## Small-molecule changes in Qingfengai (indica) rice grains between 14 and 28 days after flowering

Whole developing grains of the indica rice cultivar Qingfengai were collected from field-grown plants at 14 and 28 days after flowering. They were freeze-dried, extracted with methanol and profiled by reverse-phase liquid chromatography-mass spectrometry in positive ion mode. Around 14 days the grain is actively filling its endosperm with starch and protein. By 28 days filling is largely complete and the grain is drying down toward maturity.

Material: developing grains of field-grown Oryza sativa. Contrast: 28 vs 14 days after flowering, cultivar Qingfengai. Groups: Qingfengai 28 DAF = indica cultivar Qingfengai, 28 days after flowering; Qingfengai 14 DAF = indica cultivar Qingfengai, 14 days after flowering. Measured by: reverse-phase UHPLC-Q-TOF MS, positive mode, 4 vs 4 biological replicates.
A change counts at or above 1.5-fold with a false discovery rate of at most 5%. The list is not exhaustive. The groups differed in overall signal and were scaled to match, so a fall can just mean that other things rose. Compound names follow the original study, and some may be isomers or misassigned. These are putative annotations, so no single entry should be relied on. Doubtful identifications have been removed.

Of 53 compounds compared, 6 were higher and 13 lower in “Qingfengai 28 DAF” than in “Qingfengai 14 DAF”.

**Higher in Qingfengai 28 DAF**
Phytocassane C: 56-fold, 4/4 agree; Momilactone A: 21-fold, 4/4 agree; Glycerophosphocholine: 2-fold, 4/4 agree; Asparagine: 2-fold, 4/4 agree; Proline: 2-fold, 4/4 agree; Glucosamine: 1.9-fold, 4/4 agree.

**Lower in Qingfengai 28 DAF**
Argininosuccinic acid: 11-fold, 4/4 agree; 2-Aminoadipic acid: 7.6-fold, 4/4 agree; 5'-Methylthioadenosine: 3.3-fold, 4/4 agree; GABA: 2.9-fold, 4/4 agree; Adenosine: 2.8-fold, 4/4 agree; Pantothenic acid: 2.6-fold, 4/4 agree; Nicotinic acid: 2.4-fold, 4/4 agree; Nicotinamide: 2.3-fold, 4/4 agree; Cystine: 2.2-fold, 4/4 agree; Isoleucine: 1.9-fold, 4/4 agree; Guanosine: 1.9-fold, 4/4 agree; Leucine: 1.8-fold, 4/4 agree; Pyridoxine: 1.7-fold, 4/4 agree.

The two compounds that rose most, phytocassane C and momilactone A, are diterpenoid phytoalexins, which are defence compounds that rice makes. Several free amino acids fell (isoleucine, leucine, cystine), as did GABA, adenosine, guanosine and several B vitamins (pantothenate, nicotinate, nicotinamide and pyridoxine), while asparagine and proline rose. The falls fit soluble building blocks being used up as reserves are laid down.